## 5-Hydroxymethylfurfural

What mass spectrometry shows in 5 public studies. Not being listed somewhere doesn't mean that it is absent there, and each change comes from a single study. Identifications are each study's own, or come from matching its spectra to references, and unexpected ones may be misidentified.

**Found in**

* feces (Homo sapiens); 2 studies
* leaf (Nicotiana tabacum); 1 study
* leaf (Vitis vinifera); 1 study
* stinky tofu brine (microbial community with Glycine max); 1 study

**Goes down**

* Changsha stinky tofu fermentation brine; 15 days vs 0 days of fermentation: 1.5x (n=6)
* Changsha stinky tofu fermentation brine; 30 days vs 0 days of fermentation: 1.5x (n=6)
* Changsha stinky tofu fermentation brine; 45 days vs 0 days of fermentation: 11x (n=6)
* Changsha stinky tofu fermentation brine; 60 days vs 0 days of fermentation: 3.5x (n=6)